# Oligosaccharides and lipids in giant panda (Ailuropoda melanoleuca) milk after birth

Captive giant panda mothers were milked repeatedly during early lactation, and the milk extracts were analysed by untargeted LC-MS on a HILIC column. Bear milks are notable for their oligosaccharides, which can feed gut bacteria and help protect the newborn against pathogens. The list gives compound identities pooled over the whole sampling period.

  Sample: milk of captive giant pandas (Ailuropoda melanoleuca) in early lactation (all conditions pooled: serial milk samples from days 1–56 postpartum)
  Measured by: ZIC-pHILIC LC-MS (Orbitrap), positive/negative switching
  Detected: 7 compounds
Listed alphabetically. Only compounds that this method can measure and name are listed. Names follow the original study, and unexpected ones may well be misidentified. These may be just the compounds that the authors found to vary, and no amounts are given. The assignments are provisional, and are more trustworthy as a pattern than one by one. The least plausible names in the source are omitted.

  6'-Sialyl-3-fucosyllactose
  6'-Sialyllactose
  Fucosylisoglobotriose
  Glycerophosphocholine
  Isoglobotriose
  PC 18:1_18:1
  SM 18:1;O2/14:0

Four of the seven names are milk oligosaccharides: isoglobotriose, fucosylisoglobotriose, 6'-sialyllactose and a sialylated fucosyllactose. The rest are choline-containing compounds: the water-soluble phospholipid breakdown product glycerophosphocholine, plus a phosphatidylcholine and a sphingomyelin of the kind found in milk fat globule membranes.